**Metabolites in right-sided tubular colon adenocarcinoma compared with normal right colon tissue in humans**

Surgical tissue from patients with colorectal cancer was profiled by untargeted liquid chromatography–mass spectrometry using hydrophilic interaction chromatography in negative ion mode. Tumours were right-sided (proximal colon) conventional tubular adenocarcinomas, compared with normal right colon tissue. Right- and left-sided colorectal cancers differ in embryology, molecular subtype and prognosis, which motivates looking at them separately.

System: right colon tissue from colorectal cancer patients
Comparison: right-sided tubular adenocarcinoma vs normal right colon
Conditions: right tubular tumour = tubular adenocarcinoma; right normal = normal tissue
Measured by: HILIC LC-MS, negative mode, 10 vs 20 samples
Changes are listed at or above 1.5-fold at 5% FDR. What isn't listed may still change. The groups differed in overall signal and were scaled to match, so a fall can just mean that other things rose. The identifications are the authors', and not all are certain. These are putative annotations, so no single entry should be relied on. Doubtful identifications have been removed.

Of 60 compounds tested, none was higher and 2 lower in “right tubular tumour” than in “right normal”.

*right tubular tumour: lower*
Lauric acid: 2-fold, 9/10 agree; CMP: 1.8-fold, 10/10 agree.

Two metabolites differed, both lower in tumour: the medium-chain fatty acid lauric acid and the nucleotide CMP. The normal group includes normal right colon taken from patients with either tubular or mucinous right-sided tumours, so it is not strictly paired with these tumours.